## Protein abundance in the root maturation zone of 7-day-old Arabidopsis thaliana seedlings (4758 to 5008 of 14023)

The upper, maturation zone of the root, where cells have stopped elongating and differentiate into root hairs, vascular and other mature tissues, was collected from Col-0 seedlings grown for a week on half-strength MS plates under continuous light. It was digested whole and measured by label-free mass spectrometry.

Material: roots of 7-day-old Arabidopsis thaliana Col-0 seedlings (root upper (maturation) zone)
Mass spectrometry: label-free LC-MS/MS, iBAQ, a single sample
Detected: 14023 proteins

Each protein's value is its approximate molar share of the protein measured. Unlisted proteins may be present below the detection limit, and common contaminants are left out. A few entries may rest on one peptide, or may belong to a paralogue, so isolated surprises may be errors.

| rank | gene | accession | description | amount (ppm) |
| --- | --- | --- | --- | --- |
| 4758 | RPL10AC | P59231 | Large ribosomal subunit protein uL1x | 15 |
| 4759 | At4g10140 | AT4G10140 | (thale cress) hypothetical protein | 15 |
| 4760 | ADT1 | Q9SA96 | Arogenate dehydratase/prephenate dehydratase 1, chloroplastic | 15 |
| 4761 | HPAT2 | Q494Q2 | Hydroxyproline O-arabinosyltransferase 2 | 15 |
| 4762 | rps11 | P56802 | Small ribosomal subunit protein uS11c | 15 |
| 4763 | CYP71A16 | Q9FH66 | Cytochrome P450 71A16 | 15 |
| 4764 | PNP1 | Q8GZQ3 | Polyribonucleotide nucleotidyltransferase 1, chloroplastic | 15 |
| 4765 | COQ5 | Q9LVC8 | 2-methoxy-6-polyprenyl-1,4-benzoquinol methylase, mitochondrial | 15 |
| 4766 | LFR | Q9LS90 | Armadillo repeat-containing protein LFR | 15 |
| 4767 | RABF2A | P31582 | Ras-related protein RABF2a | 15 |
| 4768 | QSOX2 | Q9ZU40 | Sulfhydryl oxidase 2 | 15 |
| 4769 | GH3.6 | Q9LSQ4 | Indole-3-acetic acid-amido synthetase GH3.6 | 15 |
| 4770 | SCPL50 | Q9M9Q6 | Serine carboxypeptidase-like 50 | 15 |
| 4771 | At3g09890 | AT3G09890 | (thale cress) hypothetical protein | 15 |
| 4772 | At3g18760 | AT3G18760 | Translation elongation factor EF1B/ribosomal protein S6 family protein | 15 |
| 4773 | At1g72500 | AT1G72500 | Inter alpha-trypsin inhibitor, heavy chain-like protein | 15 |
| 4774 | EMB2769 | AT3G13200 |  | 15 |
| 4775 | At5g45490 | Q9FHI7 | Probable disease resistance protein At5g45490 | 15 |
| 4776 | MS3 | Q0WNZ5 | 5-methyltetrahydropteroyltriglutamate--homocysteine methyltransferase 3, chloroplastic | 15 |
| 4777 | OEP61 | B7ZWR6 | Outer envelope protein 61 | 15 |
| 4778 | At2g33600 | AT2G33600 | CRL2 | 15 |
| 4779 | At1g35220 | AT1G35220 | FAM91 carboxy-terminus protein | 15 |
| 4780 | CAF1-10 | Q9LEU4 | Probable CCR4-associated factor 1 homolog 10 | 15 |
| 4781 | At1g15860 | AT1G15860 | Defective in cullin neddylation protein | 15 |
| 4782 | At1g34750 | Q9S9Z7 | Probable protein phosphatase 2C 10 | 15 |
| 4783 | At1g56140 | C0LGH3 | Probable LRR receptor-like serine/threonine-protein kinase At1g56140 | 15 |
| 4784 | TIC100 | Q8LPR8 | Protein TIC 100 | 15 |
| 4785 | At1g08050 | AT1G08050 | T6D22.13 | 15 |
| 4786 | At3g08680 | Q9C9Y8 | Probable inactive receptor kinase At3g08680 | 15 |
| 4787 | At5g11700 | AT5G11700 | Uncharacterized protein At5g11700 | 15 |
| 4788 | PABN3 | Q9LX90 | Polyadenylate-binding protein 3 | 15 |
| 4789 | CSLD5 | Q9SRW9 | Cellulose synthase-like protein D5 | 15 |
| 4790 | PLR3 | O65679 | Probable pinoresinol-lariciresinol reductase 3 | 15 |
| 4791 | IREH1 | F4J6F6 | Probable serine/threonine protein kinase IREH1 | 15 |
| 4792 | AT4G17140 | AT4G17140 |  | 15 |
| 4793 | CDKB1-1 | P25859 | Cyclin-dependent kinase B1-1 | 15 |
| 4794 | At1g15200 | AT1G15200 | Pinin/SDK/MemA protein domain-containing protein | 15 |
| 4795 | At5g22320 | AT5G22320 | Leucine-rich repeat (LRR) family protein | 15 |
| 4796 | SGPP | Q9ZVJ5 | Haloacid dehalogenase-like hydrolase domain-containing protein Sgpp | 15 |
| 4797 | PAT13 | Q94C49 | Probable protein S-acyltransferase 13 | 15 |
| 4798 | BSD2 | Q9SN73 | Protein BUNDLE SHEATH DEFECTIVE 2, chloroplastic | 15 |
| 4799 | BASS2 | Q1EBV7 | Sodium/pyruvate cotransporter BASS2, chloroplastic | 15 |
| 4800 | RAF20 | Q9SAJ2 | RAF-like serine/threonine-protein kinase 20 | 15 |
| 4801 | FKBP16-4 | Q9SR70 | Peptidyl-prolyl cis-trans isomerase FKBP16-4, chloroplastic | 15 |
| 4802 | UEV1A | Q93YP0 | Ubiquitin-conjugating enzyme E2 variant 1A | 15 |
| 4803 | At4g34480 | Q9M069 | Glucan endo-1,3-beta-glucosidase 7 | 15 |
| 4804 | MYH | F4JRF4 | Adenine DNA glycosylase | 15 |
| 4805 | AGT3 | Q94AL9 | Alanine--glyoxylate aminotransferase 2 homolog 2, mitochondrial | 15 |
| 4806 | NPY5 | Q0WL52 | Phototropic-responsive NPH3 family protein NPY5 | 15 |
| 4807 | ELD1 | Q9C9Z9 | Glycosyltransferase-like KOBITO 1 | 15 |
| 4808 | AMSH3 | Q5PNU3 | AMSH-like ubiquitin thioesterase 3 | 15 |
| 4809 | ASIL1 | Q9SYG2 | Trihelix transcription factor ASIL1 | 15 |
| 4810 | POX1 | P92983 | Proline dehydrogenase 1, mitochondrial | 15 |
| 4811 | At5g50380 | AT5G50380 | Exocyst subunit Exo70 family protein | 15 |
| 4812 | RFC4 | Q93ZX1 | Replication factor C subunit 4 | 15 |
| 4813 | HOZ | Q8LDU1 | Non-canonical heme oxygenase HOZ, chloroplastic | 15 |
| 4814 | ARID4 | Q6NQ79 | AT-rich interactive domain-containing protein 4 | 15 |
| 4815 | IRX14 | Q8L707 | Beta-1,4-xylosyltransferase IRX14 | 15 |
| 4816 | CHR11 | Q8RWY3 | ISWI chromatin-remodeling complex ATPase CHR11 | 15 |
| 4817 | At1g42480 | AT1G42480 | TLR4 regulator/MIR-interacting MSAP protein | 15 |
| 4818 | At1g05720 | AT1G05720 | Selenoprotein F | 15 |
| 4819 | SCPL12 | O81009 | Serine carboxypeptidase-like 12 | 15 |
| 4820 | DIR24 | Q9M3C8 | Dirigent protein 24 | 15 |
| 4821 | AT3G58110 | AT3G58110 |  | 15 |
| 4822 | ARAC3 | Q38912 | Rac-like GTP-binding protein ARAC3 | 15 |
| 4823 | UPF3 | Q9FVW4 | Regulator of nonsense transcripts UPF3 | 15 |
| 4824 | At5g15980 | Q8LPF1 | Small ribosomal subunit protein mS81 (rPPR8) | 15 |
| 4825 | CUV | F4K2E9 | Pre-mRNA-splicing factor ATP-dependent RNA helicase DEAH7 | 15 |
| 4826 | CKL3 | Q93Z18 | Casein kinase 1-like protein 3 | 15 |
| 4827 | PETs | Q9SZD6 | Polyprotein of EF-Ts, chloroplastic | 15 |
| 4828 | BIM2 | Q9CAA4 | Transcription factor BIM2 | 15 |
| 4829 | CLPX3 | Q66GN9 | CLP protease regulatory subunit CLPX3, mitochondrial | 15 |
| 4830 | CSN8 | P43255 | COP9 signalosome complex subunit 8 | 15 |
| 4831 | At4g00780 | AT4G00780 | MATH domain-containing protein | 15 |
| 4832 | At5g18420 | AT5G18420 | CCR4-NOT transcription complex subunit 11 | 15 |
| 4833 | At5g20600 | AT5G20600 | AT5g20600/F7C8_190 | 15 |
| 4834 | CP33 | Q39061 | RNA-binding protein CP33, chloroplastic | 15 |
| 4835 | At2g39630 | AT2G39630 | Nucleotide-diphospho-sugar transferases superfamily protein | 15 |
| 4836 | At3g55020 | AT3G55020 | Ypt/Rab-GAP domain of gyp1p superfamily protein | 15 |
| 4837 | At4g11860 | AT4G11860 | Uncharacterized protein AT4g11860 | 15 |
| 4838 | At2g01220 | AT2G01220 | Uncharacterized protein At2g01220 | 15 |
| 4839 | SSL11 | P92976 | Protein STRICTOSIDINE SYNTHASE-LIKE 11 | 15 |
| 4840 | GLCAT14A | Q9FLD7 | Beta-glucuronosyltransferase GlcAT14A | 15 |
| 4841 | TRPA1 | O22765 | Tryptophan synthase alpha chain | 15 |
| 4842 | At5g11500 | AT5G11500 | NFACT RNA-binding domain-containing protein | 15 |
| 4843 | UGT89B1 | Q9C9B0 | Flavonol 3-O-glucosyltransferase UGT89B1 | 15 |
| 4844 | At1g32410 | Q9AST6 | Vacuolar protein sorting-associated protein 55 homolog | 15 |
| 4845 | ABCB1 | Q9ZR72 | ABC transporter B family member 1 | 15 |
| 4846 | MPK16 | Q8W4J2 | Mitogen-activated protein kinase 16 | 15 |
| 4847 | ECH | Q8LEK2 | Golgi apparatus membrane protein-like protein ECHIDNA | 15 |
| 4848 | SYP51 | Q9SA23 | Syntaxin-51 | 15 |
| 4849 | RFC5 | Q9CAQ8 | Replication factor C subunit 5 | 15 |
| 4850 | ELI5 | Q8RY79 | Phenylacetaldehyde synthase | 15 |
| 4851 | At4g31210 | AT4G31210 | DNA topoisomerase | 15 |
| 4852 | KIN5D | Q9LZU5 | Kinesin-like protein KIN-5D | 15 |
| 4853 | At3g08930 | Q9SR93 | LIMR family protein At3g08930 | 15 |
| 4854 | At2g37400 | AT2G37400 | Uncharacterized protein | 15 |
| 4855 | PGL4 | Q9FIN1 | Probable 6-phosphogluconolactonase 4 | 15 |
| 4856 | RZ1B | O22703 | Glycine-rich RNA-binding protein RZ1B | 15 |
| 4857 | CYTC-2 | Q9T0G2 | Cytochrome c-2 | 15 |
| 4858 | MTACP1 | P53665 | Acyl carrier protein 1, mitochondrial | 15 |
| 4859 | SEU | Q8W234 | Transcriptional corepressor SEUSS | 15 |
| 4860 | CPK9 | Q38868 | Calcium-dependent protein kinase 9 | 15 |
| 4861 | At1g23120 | AT1G23120 | Polyketide cyclase/dehydrase and lipid transport superfamily protein | 15 |
| 4862 | At1g11320 | AT1G11320 | GDSL esterase/lipase | 15 |
| 4863 | At5g64090 | AT5G64090 | Hyccin | 15 |
| 4864 | AT1G25570 | AT1G25570 |  | 15 |
| 4865 | At5g01460 | Q9M028 | LIMR family protein At5g01460 | 15 |
| 4866 | SBT1.5 | Q9LUM3 | Subtilisin-like protease SBT1.5 | 15 |
| 4867 | HIPP06 | Q9LZF1 | Heavy metal-associated isoprenylated plant protein 6 | 15 |
| 4868 | MNS2 | Q8H116 | Mannosyl-oligosaccharide 1,2-alpha-mannosidase MNS2 | 15 |
| 4869 | YLS8 | Q9FE62 | Thioredoxin-like protein YLS8 | 15 |
| 4870 | SBT3.5 | Q9MAP7 | Subtilisin-like protease SBT3.5 | 15 |
| 4871 | WRKY1 | Q9SI37 | WRKY transcription factor 1 | 15 |
| 4872 | DMR6 | Q9FLV0 | Protein DOWNY MILDEW RESISTANCE 6 | 15 |
| 4873 | At5g61450 | AT5G61450 | P-loop containing nucleoside triphosphate hydrolases superfamily protein | 15 |
| 4874 | CYP63 | Q9LY75 | Peptidyl-prolyl cis-trans isomerase CYP63 | 15 |
| 4875 | S-RBP11 | Q9FFZ6 | Small RNA-binding protein 11, chloroplastic | 15 |
| 4876 | At1g55265 | AT1G55265 | Uncharacterized protein | 15 |
| 4877 | B'GAMMA | Q8RW96 | Serine/threonine protein phosphatase 2A 59 kDa regulatory subunit B' gamma isoform | 15 |
| 4878 | B3GALT12 | Q66GS2 | Probable beta-1,3-galactosyltransferase 12 | 15 |
| 4879 | At3g07460 | AT3G07460 | Transmembrane protein | 15 |
| 4880 | At4g08940 | AT4G08940 | At4g08940 | 15 |
| 4881 | PDC3 | Q9M039 | Pyruvate decarboxylase 3 | 15 |
| 4882 | FUC1 | Q8GW72 | Alpha-L-fucosidase 1 | 15 |
| 4883 | At1g73240 | AT1G73240 | Nucleoporin protein Ndc1-Nup protein | 15 |
| 4884 | At1g48170 | AT1G48170 | Proteasome assembly chaperone | 15 |
| 4885 | At2g37680 | AT2G37680 | Glucose-induced degradation-like protein | 15 |
| 4886 | ATO | Q9FG01 | Splicing factor SF3a60 homolog | 15 |
| 4887 | TMKL1 | P33543 | Putative kinase-like protein TMKL1 | 15 |
| 4888 | RBL15 | Q8LB17 | Rhomboid-like protein 15 | 14 |
| 4889 | At2g40980 | AT2G40980 | At2g40980 | 14 |
| 4890 | CSU1 | Q9SY88 | E3 ubiquitin-protein ligase CSU1 | 14 |
| 4891 | GRXS14 | Q84Y95 | Monothiol glutaredoxin-S14, chloroplastic | 14 |
| 4892 | GET3C | Q5XF80 | ATPase GET3C | 14 |
| 4893 | At2g46900 | AT2G46900 | AT2G46900 protein | 14 |
| 4894 | SRG1 | Q39224 | Protein SRG1 | 14 |
| 4895 | At1g22970 | AT1G22970 | Cyclin-D1-binding protein | 14 |
| 4896 | VPS32.2 | Q9SZE4 | Vacuolar protein sorting-associated protein 32 homolog 2 | 14 |
| 4897 | BCAT6 | Q9LPM9 | Branched-chain-amino-acid aminotransferase 6 | 14 |
| 4898 | At5g49210 | AT5G49210 | AT5g49210/K21P3_8 | 14 |
| 4899 | NUP214 | F4I1T7 | Nuclear pore complex protein NUP214 | 14 |
| 4900 | At4g11160 | AT4G11160 | Translation initiation factor IF-2, mitochondrial | 14 |
| 4901 | RPL12C | P36212 | Large ribosomal subunit protein bL12cx | 14 |
| 4902 | RH39 | Q56X76 | DEAD-box ATP-dependent RNA helicase 39 | 14 |
| 4903 | At4g04320 | AT4G04320 | Malonyl-CoA decarboxylase family protein | 14 |
| 4904 | ATI2 | Q8VY98 | ATG8-interacting protein 2 | 14 |
| 4905 | At3g03010 | AT3G03010 | peptidyl-tRNA hydrolase | 14 |
| 4906 | NF-YC11 | AT3G12480 |  | 14 |
| 4907 | PDIL1-5 | A3KPF5 | Protein disulfide isomerase-like 1-5 | 14 |
| 4908 | At3g19340 | AT3G19340 | Aminopeptidase (DUF3754) | 14 |
| 4909 | EBS | F4JL28 | Chromatin remodeling protein EBS | 14 |
| 4910 | At4g28820 | AT4G28820 | At4g28820 | 14 |
| 4911 | MAD2 | Q9LU93 | Mitotic spindle checkpoint protein MAD2 | 14 |
| 4912 | At1g12160 | Q9FWW6 | Flavin-containing monooxygenase FMO GS-OX-like 1 | 14 |
| 4913 | NAP1 | Q5S2C4 | Protein NAP1 | 14 |
| 4914 | At3g59630 | AT3G59630 | 2-(3-amino-3-carboxypropyl)histidine synthase subunit 2 | 14 |
| 4915 | At4g15545 | Q93W28 | Uncharacterized protein At4g15545 | 14 |
| 4916 | GT-2 | Q39117 | Trihelix transcription factor GT-2 | 14 |
| 4917 | At3g51660 | AT3G51660 | LS1-like protein | 14 |
| 4918 | At3g53390 | AT3G53390 | Transducin/WD40 repeat-like superfamily protein | 14 |
| 4919 | NPC4 | Q9SRQ7 | Non-specific phospholipase C4 | 14 |
| 4920 | CML20 | O82659 | Probable calcium-binding protein CML20 | 14 |
| 4921 | PLDALPHA2 | Q9SSQ9 | Phospholipase D alpha 2 | 14 |
| 4922 | At5g60680 | AT5G60680 | Senescence regulator | 14 |
| 4923 | COBL7 | Q8GZ17 | COBRA-like protein 7 | 14 |
| 4924 | At1g79540 | Q9SAJ5 | Pentatricopeptide repeat-containing protein At1g79540 | 14 |
| 4925 | CBL3 | Q8LEM7 | Calcineurin B-like protein 3 | 14 |
| 4926 | PPAN | Q9ASU7 | Peter Pan-like protein | 14 |
| 4927 | PUX13 | Q9C5G7 | Plant UBX domain-containing protein 13 | 14 |
| 4928 | IMPL1 | Q94F00 | Phosphatase IMPL1, chloroplastic | 14 |
| 4929 | TIC214 | P56785 | Protein TIC 214 | 14 |
| 4930 | COG8 | Q84K25 | Conserved oligomeric Golgi complex subunit 8 | 14 |
| 4931 | At1g08570 | O64654 | Thioredoxin-like 1-1, chloroplastic | 14 |
| 4932 | RDL3 | Q9LXW3 | Probable cysteine protease RDL3 | 14 |
| 4933 | GNA1 | Q9LFU9 | Glucosamine 6-phosphate N-acetyltransferase | 14 |
| 4934 | OVA5 | Q9LJE2 | Lysine--tRNA ligase, chloroplastic/mitochondrial | 14 |
| 4935 | At5g63440 | Q8GWQ6 | UPF0235 protein At5g63440 | 14 |
| 4936 | AUG2 | O48767 | AUGMIN subunit 2 | 14 |
| 4937 | IP5P15 | Q84W55 | Type II inositol polyphosphate 5-phosphatase 15 | 14 |
| 4938 | At5g52410 | AT5G52410 | Oxidoreductase/transition metal ion-binding protein | 14 |
| 4939 | PP7 | Q9FN02 | Serine/threonine-protein phosphatase 7 | 14 |
| 4940 | At5g24690 | AT5G24690 | Uncharacterized protein At5g24690 | 14 |
| 4941 | NUP88 | Q9FFK6 | Nuclear pore complex protein NUP88 | 14 |
| 4942 | AT4G16200 | AT4G16200 |  | 14 |
| 4943 | NIH | F4IDQ6 | DExH-box ATP-dependent RNA helicase DExH2 | 14 |
| 4944 | TPR4 | AT1G04530 |  | 14 |
| 4945 | SAC5 | Q8RW97 | Phosphoinositide phosphatase SAC5 | 14 |
| 4946 | At3g51270 | AT3G51270 | Serine/threonine-protein kinase RIO2 | 14 |
| 4947 | At1g44770 | AT1G44770 | At1g44770 | 14 |
| 4948 | CEP3 | Q9STL5 | KDEL-tailed cysteine endopeptidase CEP3 | 14 |
| 4949 | PPC6-1 | Q9M8R7 | Probable protein phosphatase 2C 33 | 14 |
| 4950 | At3g09570 | AT3G09570 | Lung seven transmembrane receptor family protein | 14 |
| 4951 | GLYI4 | Q9XI31 | Glyoxylase I 4 | 14 |
| 4952 | At1g28540 | AT1G28540 | (thale cress) hypothetical protein | 14 |
| 4953 | At1g74010 | AT1G74010 | strictosidine synthase | 14 |
| 4954 | AT5G17910 | AT5G17910 |  | 14 |
| 4955 | CML14 | Q8VZ50 | Probable calcium-binding protein CML14 | 14 |
| 4956 | ARASP2 | O23053 | Probable membrane metalloprotease ARASP2, chloroplastic | 14 |
| 4957 | CBSDUF1 | Q67XQ0 | DUF21 domain-containing protein At4g14240 | 14 |
| 4958 | At3g56820 | AT3G56820 | AT3g56820/T8M16_150 | 14 |
| 4959 | CLC-C | Q96282 | Chloride channel protein CLC-c | 14 |
| 4960 | At3g01790 | AT3G01790 | At1g01640 | 14 |
| 4961 | QUA2 | Q9C9Q8 | Probable pectin methyltransferase QUA2 | 14 |
| 4962 | NAKR1 | Q8LDS4 | Protein SODIUM POTASSIUM ROOT DEFECTIVE 1 | 14 |
| 4963 | IQD32 | Q9FXI5 | Protein IQ-DOMAIN 32 | 14 |
| 4964 | SCPL7 | Q9SQX6 | Serine carboxypeptidase-like 7 | 14 |
| 4965 | RGTB1 | Q84J75 | Geranylgeranyl transferase type-2 subunit beta 1 | 14 |
| 4966 | At5g24490 | AT5G24490 | 30S ribosomal protein | 14 |
| 4967 | AHL15 | Q9M2S3 | AT-hook motif nuclear-localized protein 15 | 14 |
| 4968 | At5g13360 | AT5G13360 | Auxin-responsive GH3 family protein | 14 |
| 4969 | At1g18700 | AT1G18700 | DNAJ heat shock N-terminal domain-containing protein | 14 |
| 4970 | GSTU5 | P46421 | Glutathione S-transferase U5 | 14 |
| 4971 | At3g15410 | AT3G15410 | Leucine-rich repeat (LRR) family protein | 14 |
| 4972 | At4g01040 | AT4G01040 | Chitinase domain-containing protein 1 | 14 |
| 4973 | SCD2 | Q8RWD5 | Coiled-coil domain-containing protein SCD2 | 14 |
| 4974 | At4g37090 | AT4G37090 | Uncharacterized protein | 14 |
| 4975 | UGT87A2 | O64733 | UDP-glycosyltransferase 87A2 | 14 |
| 4976 | At1g53345 | AT1G53345 | DHHA1 domain protein | 14 |
| 4977 | At2g25620 | Q9SLA1 | Probable protein phosphatase 2C 22 | 14 |
| 4978 | LSM3A | Q9LMN4 | Sm-like protein LSM3A | 14 |
| 4979 | NUP133 | F4IGA5 | Nuclear pore complex protein NUP133 | 14 |
| 4980 | DOT2 | Q9LFE0 | SART-1 family protein DOT2 | 14 |
| 4981 | MCM7 | P43299 | DNA replication licensing factor MCM7 | 14 |
| 4982 | ARC5 | Q84N64 | Dynamin-like protein ARC5 | 14 |
| 4983 | PHB4 | Q9LK25 | Prohibitin-4, mitochondrial | 14 |
| 4984 | ABCB11 | Q9FWX7 | ABC transporter B family member 11 | 14 |
| 4985 | CYP710A2 | O64698 | Cytochrome P450 710A2 | 14 |
| 4986 | At4g19720 | AT4G19720 | Glycosyl hydrolase family protein with chitinase insertion domain-containing protein | 14 |
| 4987 | At1g32220 | Q9FVR6 | Uncharacterized protein At1g32220, chloroplastic | 14 |
| 4988 | At1g77480 | AT1G77480 | Aspartic proteinase Asp1 | 14 |
| 4989 | At1g72690 | AT1G72690 | At1g72690 | 14 |
| 4990 | QCT | Q84WV9 | Glutaminyl-peptide cyclotransferase | 14 |
| 4991 | AATL1 | Q9SX98 | Lysine histidine transporter-like 8 | 14 |
| 4992 | At1g61670 | AT1G61670 | Lung seven transmembrane receptor family protein | 14 |
| 4993 | At1g52540 | AT1G52540 | non-specific serine/threonine protein kinase | 14 |
| 4994 | At1g68070 | AT1G68070 | RING-type E3 ubiquitin transferase | 14 |
| 4995 | NPF8.1 | Q9M390 | Protein NRT1/ PTR FAMILY 8.1 | 14 |
| 4996 | CIPK26 | Q84VQ3 | CBL-interacting serine/threonine-protein kinase 26 | 14 |
| 4997 | RH46 | Q9LYJ9 | DEAD-box ATP-dependent RNA helicase 46 | 14 |
| 4998 | ML1 | Q8W4I9 | Protein MEI2-like 1 | 14 |
| 4999 | At3g27200 | AT3G27200 | At3g27200 | 14 |
| 5000 | EMB1796 | Q9M3A8 | Pentatricopeptide repeat-containing protein At3g49240, mitochondrial | 14 |
| 5001 | SEC1A | Q9LPC3 | Berberine bridge enzyme-like 1 | 14 |
| 5002 | At1g24350 | AT1G24350 | AT1G24350 protein | 14 |
| 5003 | TIC20-II | O82251 | Protein TIC 20-II, chloroplastic | 14 |
| 5004 | RABG3D | Q9C820 | Ras-related protein RABG3d | 14 |
| 5005 | LAC5 | Q9SIY8 | Laccase-5 | 14 |
| 5006 | At3g48460 | Q9STM6 | GDSL esterase/lipase At3g48460 | 14 |
| 5007 | MED8 | Q4V3C1 | Mediator of RNA polymerase II transcription subunit 8 | 14 |
| 5008 | AT5G42830 | AT5G42830 |  | 14 |